Nonadecanoic acid

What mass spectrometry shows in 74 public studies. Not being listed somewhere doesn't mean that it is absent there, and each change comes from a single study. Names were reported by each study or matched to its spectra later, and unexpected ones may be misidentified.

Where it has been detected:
blood plasma (Homo sapiens)  14 studies
blood serum (Mus musculus)  9 studies
blood serum (Homo sapiens)  5 studies
feces (Homo sapiens)  4 studies
blood plasma (Mus musculus)  4 studies
cecal contents (Mus musculus)  3 studies
head (Drosophila melanogaster)  2 studies
breast milk (Homo sapiens)  2 studies
liver (Mus musculus)  2 studies
quadriceps muscle (Mus musculus)  2 studies
brain (Mus musculus)  2 studies
blood serum (Rattus norvegicus)  2 studies
feces (Cervus elaphus)  1 study
whole body (Drosophila melanogaster)  1 study
feces (Felis catus)  1 study
HEK293 cells (Homo sapiens)  1 study
colostrum (Homo sapiens)  1 study
colon (Homo sapiens)  1 study
nasal lavage fluid (Homo sapiens)  1 study
PC-3M cells (Homo sapiens)  1 study
skin (Homo sapiens)  1 study
patient-derived xenograft tumor (Homo sapiens with Mus musculus)  1 study
breast tumor (Homo sapiens)  1 study
meconium (Homo sapiens)  1 study
MCF-7 cells (Homo sapiens)  1 study
MDA-MB-231 cells (Homo sapiens)  1 study
esophageal squamous cell carcinoma cells (Homo sapiens)  1 study
glioblastoma xenograft (Homo sapiens with Mus musculus)  1 study
pancreas (Homo sapiens)  1 study
Panc 10.05 cells (Homo sapiens)  1 study
ISE6 cells (Ixodes scapularis)  1 study
ISE6 cells (Ixodes scapularis with Anaplasma phagocytophilum)  1 study
ISE6 cells (Ixodes scapularis with Borrelia burgdorferi)  1 study
ISE6 cells (Ixodes scapularis with Rickettsia buchneri)  1 study
colon (Macaca fascicularis)  1 study
tear fluid (Mus musculus)  1 study
MSIE cells (Mus musculus)  1 study
gastrocnemius muscle (Mus musculus)  1 study
lung (Mus musculus)  1 study
epididymal white adipose tissue (Mus musculus)  1 study
skeletal muscle (Mus musculus)  1 study
visceral white adipose tissue (Mus musculus)  1 study
embryonic stem cells (Mus musculus)  1 study
prostate (Mus musculus)  1 study
placenta (Mus musculus)  1 study
fetal serum (Mus musculus)  1 study
cerebral cortex (Mus musculus)  1 study
embryonic fibroblasts (Mus musculus)  1 study
striatum (Mus musculus)  1 study
heart (Mus musculus)  1 study
feces (Mus musculus)  1 study
hepatopancreas (Penaeus vannamei)  1 study
cecal content (Rattus norvegicus)  1 study
blood serum (Sus scrofa)  1 study
heart (Sus scrofa)  1 study
grassland soil (microbial community)  1 study
forest soil (microbial community)  1 study
supragingival dental plaque (microbial community with Homo sapiens)  1 study
sediment porewater (microbial community)  1 study

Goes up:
postnatal day 56 vs postnatal day 21, vehicle-treated, in mid-brain segment including basal ganglia of C57BL/6 mice: 1.9x (n=6)
acute wound edge day 7 vs unwounded skin, in skin biopsies from the lower leg of older human adults: 2.6x (n=13)
acute wound edge day 7 vs day 1, in skin biopsies from the lower leg of older human adults: 2.2x (n=13)

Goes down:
antibiotic treatment vs untreated, in feces of female C57BL/6J mice: 1.7x (n=8)
ERRα knockout vs wild type, in hearts of 15-week-old male FVB mice: 1.6x (n=8)
ErbB2 knock-in plus ERRα knockout vs wild type, in hearts of 15-week-old male FVB mice: 1.6x (n=8)
PDAC tumor vs non-tumor pancreatic tissue, in pancreatic tissue from patients with pancreatic ductal adenocarcinoma: 1.5x (n=33)